Metabolites identified in feces of neonatal dairy calves (Bos taurus), reverse-phase LC-MS positive mode

Fecal samples from healthy and diarrheic neonatal dairy calves were snap-frozen, extracted in cold methanol–water and analysed by untargeted reverse-phase LC-MS in positive ionization mode. Calf diarrhea is a major disease of young cattle and is linked to disturbances in the gut microbial community and in bile acid metabolism. The list gives the compounds identified across all samples pooled, without amounts.

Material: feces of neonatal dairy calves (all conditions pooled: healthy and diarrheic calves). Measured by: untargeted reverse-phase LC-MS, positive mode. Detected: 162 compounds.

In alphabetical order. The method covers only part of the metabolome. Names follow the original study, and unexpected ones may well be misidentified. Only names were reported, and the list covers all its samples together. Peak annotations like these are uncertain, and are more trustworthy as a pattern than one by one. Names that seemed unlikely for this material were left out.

• 1-Methyladenine
• 1-Methylxanthine
• 12,13-DiHOME
• 2-Methylguanosine
• 3-Methylcrotonylglycine
• 4-Guanidinobutanoic acid
• 4-Pyridoxic acid
• 5-Acetamidovaleric acid
• 5-Hydroxyindoleacetic acid
• 7-Methylguanine
• Adenine
• Adenosine
• Ala-Phe
• Ala-Pro
• Ala-Thr
• Ala-Tyr
• Arachidonic acid
• Arg-Ile
• Asn-Leu
• Asn-Pro
• Asp-Ile
• Asp-Pro
• Asp-Trp
• Asparagine
• Biliverdin
• Biotin
• CAR 10:0
• CAR 16:0
• CAR 16:1
• CAR 18:2
• CAR 3:0
• Carnitine
• Choline
• Citrulline
• Creatine
• Creatinine
• Cyclo(Phe-Pro)
• Cystine
• Cytidine
• Cytosine
• Deoxyadenosine
• Deoxyguanosine
• Dihydrothymine
• FAD
• GABA
• Gln-Phe
• Gln-Pro
• Glu-Leu
• Glu-Pro
• Glu-Tyr
• Glu-Val
• Glutamine
• Gly-Leu
• Gly-Phe
• Gly-Pro
• Gly-Trp
• Gly-Tyr
• Gly-Val
• Glycerophosphocholine
• Glycocholic acid
• Guanidoacetic acid
• Hippuric acid
• His-Ile
• His-Pro
• Histamine
• Ile-Ala
• Ile-Ile
• Ile-Met
• Ile-Thr
• Ile-Trp
• Ile-Val
• Indole-3-acetic acid
• Kynurenine
• Lactose
• Leu-Gln
• Leu-Glu
• Leu-Leu
• Leu-Pro
• Leu-Ser
• Leucine
• LPC 16:0
• LPC 16:1
• LPC 18:0
• LPC 18:3
• LPC 20:3
• LPC 20:4
• LPE 16:0
• LPE 16:1
• LPE 18:0
• LPE 18:1
• LPE 18:2
• LPE 20:4
• Lys-Leu
• Lysine
• Met-Pro
• Methionine sulfoxide
• MG 18:0
• MG 18:1
• N-Acetylalanine
• N-Acetylglucosamine
• N-Acetylglutamic acid
• N-Acetylleucine
• N-Acetylmethionine
• N-Acetylneuraminic acid
• N-Acetylputrescine
• N1,N12-Diacetylspermine
• N8-Acetylspermidine
• Oleoyl ethanolamide
• Ornithine
• Palmitoleoyl ethanolamide
• Phe-Asp
• Phe-Gln
• Phe-Glu
• Phe-Gly
• Phe-Lys
• Phe-Met
• Phe-Pro
• Phe-Thr
• Phenylalanine
• Pheophorbide A
• Phytosphingosine
• Picolinic acid
• Pipecolic acid
• Pro-Lys
• Pro-Phe
• Pro-Pro
• Pro-Thr
• Proline
• Pyroglutamic acid
• Ser-Phe
• Ser-Pro
• Ser-Thr
• Ser-Tyr
• Ser-Val
• Serine
• Spermidine
• Sphingosine
• Stearoyl ethanolamide
• Taurochenodeoxycholic acid
• Taurocholic acid
• Thiamine
• Thr-Glu
• Thr-Leu
• Thr-Phe
• Thr-Pro
• Thr-Trp
• Threonine
• Thymidine
• Thymine
• Trp-Val
• Tryptophan
• Tyr-Gly
• Tyr-Leu
• Tyr-Phe
• Tyr-Val
• Urobilin
• Val-Glu
• Val-Leu
• Val-Pro
• Val-Trp
• Val-Val
• Xanthosine

Taurine- and glycine-conjugated primary bile acids (taurocholic, taurochenodeoxycholic and glycocholic acid) are detected alongside many short peptides, amino acids, acylcarnitines and lysophospholipids. Lactose fits a milk-fed diet, and pheophorbide A, a chlorophyll breakdown product, points to plant material in the feed. Many dipeptides are assigned from mass and fragmentation alone, so their residue order and leucine versus isoleucine calls are tentative.